Title: Polar metabolites in right-sided mucinous colon adenocarcinoma compared with normal right colon in humans

Right-sided mucinous adenocarcinomas and normal right colon tissue from colorectal cancer patients were profiled by hydrophilic interaction chromatography and mass spectrometry in negative ion mode. Mucinous adenocarcinoma is a histological subtype in which most of the tumour volume is extracellular mucin. Mucins are heavily glycosylated proteins whose glycans often end in sialic acid.

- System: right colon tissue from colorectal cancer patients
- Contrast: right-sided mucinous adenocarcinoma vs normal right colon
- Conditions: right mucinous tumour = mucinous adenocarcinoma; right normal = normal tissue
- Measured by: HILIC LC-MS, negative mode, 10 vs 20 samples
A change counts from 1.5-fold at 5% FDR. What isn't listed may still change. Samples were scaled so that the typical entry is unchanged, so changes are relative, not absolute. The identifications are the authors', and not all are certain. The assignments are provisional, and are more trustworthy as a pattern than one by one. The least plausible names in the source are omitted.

Of 60 compounds compared, 1 was higher and none lower in “right mucinous tumour” than in “right normal”.

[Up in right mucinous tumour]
- N-Acetylneuraminic acid | 1.8x, 10/10 agree

N-Acetylneuraminic acid, the main sialic acid, is higher in the tumours. Its rise fits the large mucin content of these tumours, and it may partly reflect that content rather than a change in cellular metabolism.